== Metabolites in serum of sedentary C57BL/6 mice by negative-mode reverse-phase LC-MS ==

Blood serum was taken from sedentary control mice in a study of how mechanical loading and treadmill exercise affect bone formation. The study's focus is asymmetric dimethylarginine (ADMA), an arginine-methylation by-product that inhibits nitric oxide synthases and is broken down by the enzyme DDAH1. The serum was profiled by untargeted reverse-phase liquid chromatography–mass spectrometry with negative-mode electrospray.

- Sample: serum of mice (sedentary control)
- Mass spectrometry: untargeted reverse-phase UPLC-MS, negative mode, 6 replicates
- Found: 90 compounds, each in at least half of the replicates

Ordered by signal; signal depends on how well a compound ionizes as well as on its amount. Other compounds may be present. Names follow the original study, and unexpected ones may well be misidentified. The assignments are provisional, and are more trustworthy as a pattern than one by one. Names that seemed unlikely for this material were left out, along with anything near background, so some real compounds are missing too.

LPC 16:0; LPC 18:0; LPC 18:1; PC 16:0_20:4; LPC 20:4; LPC 22:6; PC 16:0_22:6; PC 16:0_18:1; PC 18:0_20:4; LPE 22:6; LPC 20:3; LPC 18:2; PC 16:0_22:5; LPC 16:1; PC 16:0_20:3; PC 18:0_22:6; LPE 20:4; LPE 18:2; LPI 20:4.
LPC 17:0; PC 18:2_20:4; LPC 20:1; LPC 18:3; LPE 18:0; Uric acid; LPC 20:5; Indoxyl sulfate; PC 16:0_20:5; PC 18:1_22:6; LPC 20:2; Malic acid; LPC 22:5; PC 18:1_18:1; LPE 18:1; LPC 14:0; p-Cresol sulfate; LPC O-16:0; LPI 18:2.
PC O-16:0_20:4; Glutathione disulfide; Phenol sulfate; LPC O-18:1; PE P-18:0/22:6; LPE 22:5; PE 16:0_20:4; Succinic acid; PC O-16:0_18:2; Equol sulfate; LPA 18:2; LPE 16:0; LPC O-18:0; Allantoin; SM 18:1;O2/18:1; Xanthine; LPE P-16:0; LPI 18:1; Deoxycholic acid.
PI 18:0_22:6; Pseudouridine; 12,13-DiHOME; Deoxyuridine; Phenylacetylglutamine; Uridine; Hydroxyphenyllactic acid; 2-Oxoglutaric acid; Glu-Val; LPI 16:0; 3-Hydroxyphenylacetic acid sulfate; Citrulline; PC P-16:0/18:2; 2-Oxoadipic acid; Fumaric acid; Hexadecanedioic acid; Cholic acid; Glu-Ile; Phenyllactic acid.
N-Acetylaspartic acid; Phenylalanine; Deoxyguanosine: found in 5 of 6; CAR 18:2; LPC 22:4; N-Acetylalanine; Guanosine; 4-Ethylphenyl sulfate; LPE 16:1; Riboflavin; 5-Hydroxyindoleacetic acid; CAR 14:1; Xanthurenic acid; IMP: found in 5 of 6.

Lysophosphatidylcholines and diacyl phosphatidylcholines, led by LPC 16:0, give the strongest signals, which reflects their high abundance in serum. Several sulfated aromatic compounds made by gut bacteria and then conjugated by the host are also detected, including indoxyl sulfate, p-cresol sulfate, phenol sulfate and equol sulfate. Equol is formed by gut bacteria from soy isoflavones in the chow.